== Metabolites of doxorubicin-treated mouse heart, negative-ion LC-MS ==

Whole hearts were taken from mice given doxorubicin, an anthracycline anticancer drug whose use is limited by damage to heart muscle, partly through injury to mitochondria. Tissue was extracted in methanol and analysed by untargeted reverse-phase LC-MS in negative-ion mode, which favours acidic lipids, free fatty acids and organic acids.

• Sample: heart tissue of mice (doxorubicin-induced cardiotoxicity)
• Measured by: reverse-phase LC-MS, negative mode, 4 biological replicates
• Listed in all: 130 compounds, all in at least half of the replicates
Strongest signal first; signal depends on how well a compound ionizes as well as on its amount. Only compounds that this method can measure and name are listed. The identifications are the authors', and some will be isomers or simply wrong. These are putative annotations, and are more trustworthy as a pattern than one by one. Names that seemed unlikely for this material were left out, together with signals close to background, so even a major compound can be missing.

molecule,seen_in
PI 18:0_20:4,4/4
Docosahexaenoic acid,4/4
Arachidonic acid,4/4
Taurine,4/4
Docosapentaenoic acid,4/4
PI 18:1_20:4,4/4
PI 18:0_22:6,4/4
LPE 18:0,4/4
FA 16:1,4/4
LPC 16:0,4/4
FA 20:5,4/4
FA 20:2,4/4
FA 20:3,4/4
Hexose phosphate,4/4
FA 20:1,4/4
Myristic acid,4/4
PG 18:2_18:2,4/4
LPC 22:6,4/4
Glutathione,4/4
LPI 18:0,4/4
Malic acid,4/4
LPE 18:1,4/4
Heptadecanoic acid,4/4
PC 16:0_20:4,4/4
Pentadecanoic acid,4/4
Glutamic acid,4/4
Citric acid,4/4
Lauric acid,4/4
Pantothenic acid,4/4
LPE 16:0,4/4
LPC 18:0,4/4
Hypoxanthine,4/4
LPG 18:1,4/4
Ribose 5-phosphate,4/4
Leucine,4/4
LPE 18:2,4/4
LPG 18:0,4/4
Phenylalanine,4/4
AMP,4/4
Aspartic acid,4/4
LPG 18:2,4/4
GMP,4/4
Myristoleic acid,4/4
ADP-ribose,4/4
Glutathione disulfide,4/4
Oleic acid,4/4
9-HODE,4/4
LPG 16:0,4/4
Tyrosine,4/4
LPS 18:0,4/4
Threonine,4/4
Uracil,4/4
alpha-Linolenic acid,4/4
2-Hydroxyglutaric acid,4/4
Histidine,4/4
Pseudouridine,4/4
Serine,4/4
PC 18:0_22:6,4/4
"Fructose 1,6-bisphosphate",4/4
FA 24:1,4/4
LPC 17:0,4/4
UMP,4/4
PE 18:0_22:6,4/4
Tryptophan,4/4
Xanthine,4/4
Succinic acid,4/4
ADP,4/4
Sedoheptulose 7-phosphate,4/4
Uric acid,4/4
LPC 16:1,4/4
LPI 18:1,4/4
PE P-16:0/22:6,4/4
LPI 20:3,4/4
Glycine,4/4
PC 18:0_18:2,4/4
Arginine,4/4
Lysine,4/4
Adenosine,4/4
Indoxyl sulfate,4/4
LPC 20:3,4/4
Valine,4/4
Pyroglutamic acid,4/4
LPE 20:1,4/4
LPE 17:0,4/4
2-Hydroxy-3-methylbutyric acid,2/4
Thymidine,4/4
LPI 16:0,4/4
Glycerol 3-phosphate,4/4
Asparagine,4/4
Methylmalonic acid,4/4
Methionine,4/4
PC P-16:0/20:4,4/4
LPC 20:5,4/4
Xanthosine,4/4
S-Adenosylhomocysteine,4/4
PC 16:0_18:1,4/4
Dimethylglycine,4/4
LPC 22:4,4/4
LPC 14:0,4/4
Ornithine,4/4
Creatinine,4/4
CMP,4/4
LPC 18:3,4/4
LPE 22:4,4/4
LPE 16:1,4/4
FMN,4/4
LPE 20:3,4/4
3-Hydroxybutyric acid,4/4
LPE 20:2,4/4
Phosphoethanolamine,4/4
LPS 22:5,4/4
UDP-glucuronic acid,4/4
2-Oxobutanoic acid,4/4
LPS 18:1,4/4
LPI 22:4,4/4
Phenylacetylglycine,4/4
PE 18:0_18:2,4/4
Ketoleucine,4/4
NADP+,4/4
Nicotinamide,4/4
LPS 22:4,4/4
p-Cresol sulfate,4/4
CDP-choline,4/4
HexCer 18:1;O2/16:0,3/4
Thiamine pyrophosphate,4/4
NAD+,4/4
LPA 22:6,4/4
LPA 18:1,4/4
LPA 20:4,4/4
Coenzyme A,3/4

Phosphatidylinositol 18:0_20:4 leads the list, followed by free docosahexaenoic and arachidonic acids, so polyunsaturated acyl chains are prominent among both intact and free lipids. Free fatty acids can be released by lipolysis after tissue harvest, and heart tissue carries some blood, so these levels may not all reflect the living myocardium.